# PE 38:6

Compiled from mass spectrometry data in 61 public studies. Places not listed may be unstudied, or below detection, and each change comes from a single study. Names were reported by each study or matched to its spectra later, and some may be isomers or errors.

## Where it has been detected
* blood plasma (Homo sapiens)  9 studies
* liver (Mus musculus)  6 studies
* blood serum (Homo sapiens)  5 studies
* blood serum (Mus musculus)  3 studies
* blood plasma (Mus musculus)  2 studies
* heart (Mus musculus)  2 studies
* whole body (Anopheles coluzzii with Plasmodium falciparum)  1 study
* wing (Bombyx mori)  1 study
* young adult (Caenorhabditis elegans)  1 study
* larva (Danio rerio)  1 study
* blood plasma (Gadus morhua)  1 study
* peripheral blood mononuclear cells (Homo sapiens)  1 study
* foreskin fibroblasts (Homo sapiens)  1 study
* Huh7 cells (Homo sapiens)  1 study
* iPSC-derived neural cells (Homo sapiens)  1 study
* iPSC-derived brain organoids (Homo sapiens)  1 study
* neuroblastoma PDX-derived organoid cells (Homo sapiens)  1 study
* skin fibroblasts (Homo sapiens)  1 study
* breast milk (Homo sapiens)  1 study
* colorectal cancer organoids (Homo sapiens)  1 study
* esophageal squamous cell carcinoma cells (Homo sapiens)  1 study
* brain organoids (Homo sapiens)  1 study
* OVCAR-8 cells (Homo sapiens)  1 study
* corpus callosum (Homo sapiens)  1 study
* promastigotes (Leishmania donovani)  1 study
* Kupffer cells (Mus musculus)  1 study
* brain (Mus musculus)  1 study
* C2C12 cells (Mus musculus)  1 study
* hepatocytes (Mus musculus)  1 study
* colon contents (Mus musculus)  1 study
* colon contents (Mus musculus with Toxoplasma gondii)  1 study
* kidney (Mus musculus)  1 study
* inner ear (Mus musculus)  1 study
* brown adipose tissue (Mus musculus)  1 study
* cerebral cortex (Mus musculus)  1 study
* alveolar macrophages (Mus musculus)  1 study
* ovary (Mytilus edulis)  1 study
* testis (Mytilus edulis)  1 study
* liver (Silurus meridionalis)  1 study
* blood serum (Sus scrofa)  1 study
* bloodstream form (Trypanosoma brucei)  1 study
* ocean water column (microbial community)  1 study

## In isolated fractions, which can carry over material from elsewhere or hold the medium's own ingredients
* liver, microsomes (Gadus morhua)  1 study
* BV-2 cells, culture medium (Mus musculus)  1 study
* hepatocytes, lipid droplets (Mus musculus)  1 study

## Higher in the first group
* TDP-43 ALS model vs wild type [blood plasma of 12-week-old C57BL/6J mice]: 2× (n=8)
* acoziborole-resistant vs wild type, both with acoziborole [cultured bloodstream-form Trypanosoma brucei Lister 427 cells]: 1.5× (n=4)
* acute Toxoplasma gondii ME49 infection (day 10) vs PBS-gavaged uninfected [colonic contents of female C57BL/6J mice]: 2.9× (n=6)

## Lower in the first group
* acoziborole vs untreated, wild-type cells [cultured bloodstream-form Trypanosoma brucei Lister 427 cells]: 2× (n=4)
* MMD knockout (empty vector) vs non-targeting control [human OVCAR-8 ovarian carcinoma cells]: 1.5× (n=3)
* FACS sorting vs directly pelleted [thioglycollate-elicited peritoneal macrophages of 12-week-old C57BL/6 mice]: 1.5× (n=5)

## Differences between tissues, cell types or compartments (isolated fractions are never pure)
* ovary vs testis [Mytilus edulis]: 5.5× lower (n=43)